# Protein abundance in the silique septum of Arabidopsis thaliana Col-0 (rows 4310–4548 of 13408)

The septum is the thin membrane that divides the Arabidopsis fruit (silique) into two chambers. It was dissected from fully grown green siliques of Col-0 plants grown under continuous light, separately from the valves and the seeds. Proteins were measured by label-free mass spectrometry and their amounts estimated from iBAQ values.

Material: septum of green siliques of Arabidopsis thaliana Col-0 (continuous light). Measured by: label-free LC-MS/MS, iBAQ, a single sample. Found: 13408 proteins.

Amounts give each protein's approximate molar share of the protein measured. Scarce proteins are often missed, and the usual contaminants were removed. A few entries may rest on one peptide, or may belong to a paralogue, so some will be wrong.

4310. CHI, Endochitinase CHI | 17 ppm
4311. TUBG1, Tubulin gamma-1 chain | 17 ppm
4312. At1g45150, Alpha-1,6-mannosyl-glycoprotein 2-beta-N-acetylglucosaminyltransferase | 17 ppm
4313. At3g05070, At3g05070 | 17 ppm
4314. At1g69250, Uncharacterized protein | 17 ppm
4315. RPS3C, Small ribosomal subunit protein uS3x | 17 ppm
4316. At5g03370, acylphosphatase | 17 ppm
4317. OPT1, Oligopeptide transporter 1 | 17 ppm
4318. ATP6-2, ATP synthase subunit a-2 | 17 ppm
4319. RPN1B, 26S proteasome non-ATPase regulatory subunit 2 homolog B | 17 ppm
4320. At3g22290, Endoplasmic reticulum vesicle transporter protein | 17 ppm
4321. UGT79B2, UDP-glycosyltransferase 79B2 | 17 ppm
4322. CuAOgamma2, Amine oxidase [copper-containing] gamma 2 | 17 ppm
4323. At4g22285, Ubiquitin C-terminal hydrolases superfamily protein | 17 ppm
4324. KINUA, Kinesin-like protein KIN-UA | 17 ppm
4325. At5g51030, Short-chain dehydrogenase/reductase | 17 ppm
4326. AT5G41120 | 17 ppm
4327. MEX1, Maltose excess protein 1, chloroplastic | 17 ppm
4328. At5g58110, AT5g58110/k21l19_90 | 17 ppm
4329. KIN14A, Kinesin-like protein KIN-14A | 17 ppm
4330. At5g10950, Tudor/PWWP/MBT superfamily protein | 17 ppm
4331. PUX7, Plant UBX domain-containing protein 7 | 17 ppm
4332. PDLP8, Plasmodesmata-located protein 8 | 17 ppm
4333. ENODL11, Early nodulin-like protein 11 | 17 ppm
4334. UPF2, Regulator of nonsense transcripts UPF2 | 17 ppm
4335. GCD1, Small ribosomal subunit protein mS75 | 17 ppm
4336. At4g18596, Pollen-specific protein-like At4g18596 | 17 ppm
4337. ARL8B, ADP-ribosylation factor-like protein 8b | 17 ppm
4338. DBR1, Lariat debranching enzyme | 17 ppm
4339. At2g21190, ER lumen protein retaining receptor family protein | 17 ppm
4340. NADK3, NADH kinase | 17 ppm
4341. At3g07180, GPI transamidase component PIG-S-like protein | 17 ppm
4342. SMU1, Suppressor of mec-8 and unc-52 protein homolog 1 | 17 ppm
4343. At4g22530, S-adenosyl-L-methionine-dependent methyltransferases superfamily protein | 17 ppm
4344. CHLG, Chlorophyll synthase, chloroplastic | 17 ppm
4345. At3g62370, AT3G62370 protein | 17 ppm
4346. At3g53390, Transducin/WD40 repeat-like superfamily protein | 17 ppm
4347. ELM1, Mitochondrial fission protein ELM1 | 17 ppm
4348. BIG, Auxin transport protein BIG | 17 ppm
4349. PER59, Peroxidase 59 | 17 ppm
4350. XTH22, Xyloglucan endotransglucosylase/hydrolase protein 22 | 17 ppm
4351. DGS1, Protein DGS1, mitochondrial | 17 ppm
4352. PMI1, Protein PLASTID MOVEMENT IMPAIRED 1 | 17 ppm
4353. GHS1 | 17 ppm
4354. At4g06599, Ubiquitin-like domain-containing CTD phosphatase | 17 ppm
4355. RH14, DEAD-box ATP-dependent RNA helicase 14 | 17 ppm
4356. At1g03350, BSD domain-containing protein | 17 ppm
4357. At3g17130, Plant invertase/pectin methylesterase inhibitor superfamily protein | 17 ppm
4358. ACER, Alkaline ceramidase | 17 ppm
4359. At2g34300, Probable methyltransferase PMT25 | 17 ppm
4360. CDKF-1, Cyclin-dependent kinase F-1 | 17 ppm
4361. EGY1, Probable zinc metalloprotease EGY1, chloroplastic | 17 ppm
4362. bVPE, Vacuolar-processing enzyme beta-isozyme | 17 ppm
4363. At3g26960, Pollen Ole e 1 allergen and extensin family protein | 17 ppm
4364. At5g16040, At5g16040 | 17 ppm
4365. AT2G04280 | 17 ppm
4366. KING1, SNF1-related protein kinase regulatory subunit gamma-1 | 17 ppm
4367. At5g16940, Carbon-sulfur lyase | 17 ppm
4368. At3g42950, Polygalacturonase | 17 ppm
4369. At1g45221, (thale cress) hypothetical protein | 17 ppm
4370. BIM2, Transcription factor BIM2 | 17 ppm
4371. LACS1, Long chain acyl-CoA synthetase 1 | 17 ppm
4372. At4g33640, Costars family protein At4g33640 | 17 ppm
4373. At1g07990, Uncharacterized protein At1g07990 | 17 ppm
4374. PLDGAMMA1, Phospholipase D gamma 1 | 17 ppm
4375. GBF1, G-box-binding factor 1 | 17 ppm
4376. At4g02655, Transmembrane protein | 17 ppm
4377. At1g62210, (thale cress) hypothetical protein | 17 ppm
4378. At2g28430, At2g28430/T1B3.5 | 17 ppm
4379. At5g48440, FAD-dependent oxidoreductase domain-containing protein 1 | 17 ppm
4380. JAL19, Jacalin-related lectin 19 | 17 ppm
4381. NAT3, Nucleobase-ascorbate transporter 3 | 17 ppm
4382. At4g28380, Cell wall hydroxyproline-rich glycoprotein | 17 ppm
4383. At1g27530, Ubiquitin-fold modifier-conjugating enzyme 1 | 17 ppm
4384. At1g62060, UPF0540 protein At1g62060 | 17 ppm
4385. At2g40800, (thale cress) hypothetical protein | 17 ppm
4386. COI1, Coronatine-insensitive protein 1 | 17 ppm
4387. At2g39400, Serine aminopeptidase S33 domain-containing protein | 17 ppm
4388. PFK7, ATP-dependent 6-phosphofructokinase 7 | 17 ppm
4389. GRV2, DnaJ homolog subfamily C GRV2 | 17 ppm
4390. TPS8, Probable alpha,alpha-trehalose-phosphate synthase [UDP-forming] 8 | 17 ppm
4391. At5g39130, Germin-like protein subfamily 1 member 16 | 17 ppm
4392. PAP18, Purple acid phosphatase 18 | 17 ppm
4393. COX19-2 | 17 ppm
4394. GOS12, Golgi SNAP receptor complex member 1-2 | 17 ppm
4395. At5g65960, Uncharacterized protein | 17 ppm
4396. UBC4, Ubiquitin-conjugating enzyme E2 4 | 17 ppm
4397. At3g25700, Eukaryotic aspartyl protease family protein | 17 ppm
4398. RPI1, Probable ribose-5-phosphate isomerase 1 | 17 ppm
4399. SPPL3, Signal peptide peptidase-like 3 | 17 ppm
4400. At2g01190, AT2G01190 protein | 17 ppm
4401. At4g18930, Cyclic phosphodiesterase | 17 ppm
4402. RABD1, Ras-related protein RABD1 | 17 ppm
4403. At2g43180, Phosphoenolpyruvate carboxylase family protein | 17 ppm
4404. AT2G34510 | 17 ppm
4405. 4CLL9, 4-coumarate--CoA ligase-like 9 | 17 ppm
4406. At3g15290, (thale cress) hypothetical protein | 17 ppm
4407. At5g57840, Uncharacterized protein | 17 ppm
4408. QUA2, Probable pectin methyltransferase QUA2 | 17 ppm
4409. MED4, Mediator of RNA polymerase II transcription subunit 4 | 17 ppm
4410. NHL12, NDR1/HIN1-like protein 12 | 17 ppm
4411. PPH, Pheophytinase, chloroplastic | 17 ppm
4412. At3g27230, At3g27230 | 16 ppm
4413. At3g25400, dCTP pyrophosphatase 1 | 16 ppm
4414. ZEU1, Thymidylate kinase | 16 ppm
4415. DABB1, Stress-response A/B barrel domain-containing protein DABB1 | 16 ppm
4416. CIPK26, CBL-interacting serine/threonine-protein kinase 26 | 16 ppm
4417. GAUT11, Hexosyltransferase GAUT11 | 16 ppm
4418. MTERF4, Transcription termination factor MTERF4, chloroplastic | 16 ppm
4419. At5g40190, RNA ligase/cyclic nucleotide phosphodiesterase family protein | 16 ppm
4420. IMP1B, Mitochondrial ATP-independent inner membrane protease subunit 2 | 16 ppm
4421. At5g26717, Membrane lipoprotein | 16 ppm
4422. At5g53180, Polypyrimidine tract-binding protein homolog 2 | 16 ppm
4423. At1g65900, Plant/protein | 16 ppm
4424. CYP76C2, Cytochrome P450 76C2 | 16 ppm
4425. MS3, 5-methyltetrahydropteroyltriglutamate--homocysteine methyltransferase 3, chloroplastic | 16 ppm
4426. FREE1, Protein FREE1 | 16 ppm
4427. At2g12475, Defensin-like protein 112 | 16 ppm
4428. KINB1, SNF1-related protein kinase regulatory subunit beta-1 | 16 ppm
4429. PHB4, Prohibitin-4, mitochondrial | 16 ppm
4430. BAN, Anthocyanidin reductase | 16 ppm
4431. At4g10000, Thioredoxin family protein | 16 ppm
4432. LST8-1, Target of rapamycin complex subunit LST8-1 | 16 ppm
4433. PDF1A, Peptide deformylase 1A, chloroplastic/mitochondrial | 16 ppm
4434. APUM5, Pumilio homolog 5 | 16 ppm
4435. XTH11, Probable xyloglucan endotransglucosylase/hydrolase protein 11 | 16 ppm
4436. GPA1, Guanine nucleotide-binding protein alpha-1 subunit | 16 ppm
4437. At3g08930, LIMR family protein At3g08930 | 16 ppm
4438. TBL39, Protein trichome birefringence-like 39 | 16 ppm
4439. ELD1, Glycosyltransferase-like KOBITO 1 | 16 ppm
4440. At1g28570, GDSL esterase/lipase At1g28570 | 16 ppm
4441. P4H7, Probable prolyl 4-hydroxylase 7 | 16 ppm
4442. LTPG21, Non-specific lipid transfer protein GPI-anchored 21 | 16 ppm
4443. At1g71691, GDSL esterase/lipase At1g71691 | 16 ppm
4444. At2g45330, 2'-phosphotransferase | 16 ppm
4445. At5g11280, (thale cress) hypothetical protein | 16 ppm
4446. MEFG2, Elongation factor G-2, mitochondrial | 16 ppm
4447. FC2, Ferrochelatase-2, chloroplastic | 16 ppm
4448. LCKB2, Sphingoid long-chain bases kinase 2, mitochondrial | 16 ppm
4449. NSP4, Thiohydroximate-O-sulfate sulfur/sulfate-lyase (nitrile-forming) NSP4 | 16 ppm
4450. At5g03905, Iron-sulfur assembly protein IscA-like 2, mitochondrial | 16 ppm
4451. HRD3A, ERAD-associated E3 ubiquitin-protein ligase component HRD3A | 16 ppm
4452. AT3G15690 | 16 ppm
4453. At1g47840, Hexokinase-like 1 protein | 16 ppm
4454. At3g47910, USP domain-containing protein | 16 ppm
4455. FIS1A, Mitochondrial fission 1 protein A | 16 ppm
4456. At1g66080, Uncharacterized protein | 16 ppm
4457. CPSF100, Cleavage and polyadenylation specificity factor subunit 2 | 16 ppm
4458. At4g37210, Tetratricopeptide SHNi-TPR domain-containing protein | 16 ppm
4459. At5g64090, Hyccin | 16 ppm
4460. At1g11090, (thale cress) hypothetical protein | 16 ppm
4461. At3g21215, RRM domain-containing protein | 16 ppm
4462. IWS1, Protein IWS1 homolog 1 | 16 ppm
4463. At5g02740, Uncharacterized protein At5g02740 | 16 ppm
4464. DRT101, Phosphoacetylglucosamine mutase | 16 ppm
4465. At5g22200, Late embryogenesis abundant (LEA) hydroxyproline-rich glycoprotein family | 16 ppm
4466. BHLH80, Transcription factor bHLH80 | 16 ppm
4467. At2g19780, Cell wall hydroxyproline-rich glycoprotein | 16 ppm
4468. At1g11905, Endoplasmic reticulum transmembrane protein | 16 ppm
4469. CUL3A, Cullin-3A | 16 ppm
4470. At5g65950, Uncharacterized protein At5g65950 | 16 ppm
4471. At1g33811, GDSL esterase/lipase At1g33811 | 16 ppm
4472. PDL2, Pterin-4-alpha-carbinolamine dehydratase 2, mitochondrial | 16 ppm
4473. AERO2, Endoplasmic reticulum oxidoreductin-2 | 16 ppm
4474. PHYB, Phytochrome B | 16 ppm
4475. At1g80180, MAPK kinase substrate protein At1g80180 | 16 ppm
4476. FKFBP, 6-phosphofructo-2-kinase/fructose-2,6-bisphosphatase | 16 ppm
4477. FTRA2, Ferredoxin-thioredoxin reductase subunit A2, chloroplastic | 16 ppm
4478. At3g52640/At3g52650, Nicastrin | 16 ppm
4479. At1g55890, Small ribosomal subunit protein mS78 (rPPR3a) | 16 ppm
4480. GPX3, Probable glutathione peroxidase 3, mitochondrial | 16 ppm
4481. AT1G34770 | 16 ppm
4482. VIP2, Inositol hexakisphosphate and diphosphoinositol-pentakisphosphate kinase VIP2 | 16 ppm
4483. UGD4, UDP-glucose 6-dehydrogenase 4 | 16 ppm
4484. At2g31060, Putative GTP-binding protein | 16 ppm
4485. MDC12.19, Protein GET4 | 16 ppm
4486. CM1, Chorismate mutase 1, chloroplastic | 16 ppm
4487. ECI3, Enoyl-CoA delta isomerase 3 | 16 ppm
4488. TOPP8, Serine/threonine-protein phosphatase PP1 isozyme 8 | 16 ppm
4489. At3g22520, DUF7081 domain-containing protein | 16 ppm
4490. At5g47530, Cytochrome b561 and DOMON domain-containing protein At5g47530 | 16 ppm
4491. VTI12, Vesicle transport v-SNARE 12 | 16 ppm
4492. PDX12, Pyridoxal 5'-phosphate synthase-like subunit PDX1.2 | 16 ppm
4493. At5g09880, Splicing factor-like protein | 16 ppm
4494. PNP1, Polyribonucleotide nucleotidyltransferase 1, chloroplastic | 16 ppm
4495. At5g42770, (thale cress) hypothetical protein | 16 ppm
4496. At3g05165, Sugar transporter ERD6-like 11 | 16 ppm
4497. At3g01660, At3g01660 | 16 ppm
4498. At4g31130, (thale cress) hypothetical protein | 16 ppm
4499. AT5G51410 | 16 ppm
4500. PDIL5-4, Protein disulfide-isomerase 5-4 | 16 ppm
4501. PTI13, PTI1-like tyrosine-protein kinase 3 | 16 ppm
4502. At1g51730, Ubiquitin-conjugating enzyme family protein | 16 ppm
4503. WIN2, Probable protein phosphatase 2C 59 | 16 ppm
4504. CALS2, Callose synthase 2 | 16 ppm
4505. COG8, Conserved oligomeric Golgi complex subunit 8 | 16 ppm
4506. S-ACP-DES5, Stearoyl-[acyl-carrier-protein] 9-desaturase 5, chloroplastic | 16 ppm
4507. NUP205, Nuclear pore complex protein NUP205 | 16 ppm
4508. TOM2AH2, Tetraspanin-18 | 16 ppm
4509. SCL5, Scarecrow-like protein 5 | 16 ppm
4510. At1g31550, GDSL esterase/lipase At1g31550 | 16 ppm
4511. AT3G51610 | 16 ppm
4512. PPH1, Protein phosphatase 2C 57 | 16 ppm
4513. UBC7, Ubiquitin-conjugating enzyme E2 7 | 16 ppm
4514. DGAT2, Diacylglycerol O-acyltransferase 2 | 16 ppm
4515. OVA3, Glutamate--tRNA ligase, chloroplastic/mitochondrial | 16 ppm
4516. LCR62, Putative defensin-like protein 170 | 16 ppm
4517. FH, Frataxin, mitochondrial | 16 ppm
4518. PME34, Probable pectinesterase/pectinesterase inhibitor 34 | 16 ppm
4519. At5g65840, Thioredoxin superfamily protein | 16 ppm
4520. UBP3, Ubiquitin carboxyl-terminal hydrolase 3 | 16 ppm
4521. dVPE, Vacuolar-processing enzyme delta-isozyme | 16 ppm
4522. SCAMP3, Secretory carrier-associated membrane protein 3 | 16 ppm
4523. KPHMT2, 3-methyl-2-oxobutanoate hydroxymethyltransferase 2, mitochondrial | 16 ppm
4524. At4g03020, Transducin family protein | 16 ppm
4525. At1g54575, (thale cress) hypothetical protein | 16 ppm
4526. At4g09340, Uncharacterized protein AT4g09340 | 16 ppm
4527. At4g38670, Thaumatin-like protein | 16 ppm
4528. AT1G36390 | 16 ppm
4529. PMAT2, Phenolic glucoside malonyltransferase 2 | 16 ppm
4530. ABCC8, ABC transporter C family member 8 | 16 ppm
4531. CuAOgamma1, Amine oxidase [copper-containing] gamma 1 | 16 ppm
4532. At1g51560, CREG-like beta-barrel domain-containing protein | 16 ppm
4533. MKK2, Mitogen-activated protein kinase kinase 2 | 16 ppm
4534. At3g15980, Coatomer subunit beta'-3 | 16 ppm
4535. BUB3.1, Mitotic checkpoint protein BUB3.1 | 16 ppm
4536. FSD3, Superoxide dismutase [Fe] 3, chloroplastic | 16 ppm
4537. At5g11910, Alpha/beta-Hydrolases superfamily protein | 16 ppm
4538. ATE1 | 15 ppm
4539. At5g11960, Probable magnesium transporter NIPA9 | 15 ppm
4540. ICP55, Intermediate cleaving peptidase 55, mitochondrial | 15 ppm
4541. SR45, Serine/arginine-rich splicing factor SR45 | 15 ppm
4542. At3g13060, YTH domain-containing family protein | 15 ppm
4543. TGA6, Transcription factor TGA6 | 15 ppm
4544. At5g53070, Large ribosomal subunit protein bL9c | 15 ppm
4545. At5g17010, D-xylose-proton symporter-like 2 | 15 ppm
4546. ABCG34, ABC transporter G family member 34 | 15 ppm
4547. LHCA6, Photosystem I chlorophyll a/b-binding protein 6, chloroplastic | 15 ppm
4548. At1g80940, F23A5.30 protein | 15 ppm